**Liquiritigenin**

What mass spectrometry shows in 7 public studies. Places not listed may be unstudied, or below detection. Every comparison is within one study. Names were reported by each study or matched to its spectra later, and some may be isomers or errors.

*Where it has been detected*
  root (Medicago sativa); 2 studies
  bark (Acacia mearnsii); 1 study
  xylem (Dalbergia odorifera); 1 study
  root (Glycine max); 1 study

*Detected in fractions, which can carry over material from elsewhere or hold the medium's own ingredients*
  root, root exudates (Glycine max); 1 study

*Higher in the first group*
  October (5 °C soil, cold acclimation) vs September (20 °C soil), cv. Zhaodong — roots of field-grown Medicago sativa (alfalfa) on saline-alkali soil — 1.7-fold (n=4)
  Bradyrhizobium LZ3-2 inoculation vs uninoculated, 60 days in acidic soil — roots of Stylosanthes guianensis grown in acidic soil — 3.6-fold (n=3)
  1 d rewatering after drought vs drought, cultivar Ganon 3 — roots of alfalfa (Medicago sativa) seedlings — 3.8-fold (n=6)
  1 d rewatering after drought vs drought, cultivar WL168 — roots of alfalfa (Medicago sativa) seedlings — 11-fold (n=6)
  5 d rewatering after drought vs drought, cultivar WL168 — roots of alfalfa (Medicago sativa) seedlings — 4.3-fold (n=6)

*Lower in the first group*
  October (5 °C soil, cold acclimation) vs September (20 °C soil), cv. Blue Moon — roots of field-grown Medicago sativa (alfalfa) on saline-alkali soil — 2.5-fold (n=4)
  cv. Zhaodong vs cv. Blue Moon, September (20 °C soil) — roots of field-grown Medicago sativa (alfalfa) on saline-alkali soil — 9.5-fold (n=4)
  cv. Zhaodong vs cv. Blue Moon, October (5 °C soil) — roots of field-grown Medicago sativa (alfalfa) on saline-alkali soil — 1.8-fold (n=4)
  7 d drought vs well watered, cultivar Ganon 3 — roots of alfalfa (Medicago sativa) seedlings — 1.6-fold (n=6)
  7 d drought vs well watered, cultivar WL168 — roots of alfalfa (Medicago sativa) seedlings — 4.4-fold (n=6)
  drought-resistant WL168 vs drought-sensitive Ganon 3, both after 7 d drought — roots of alfalfa (Medicago sativa) seedlings — 2.6-fold (n=6)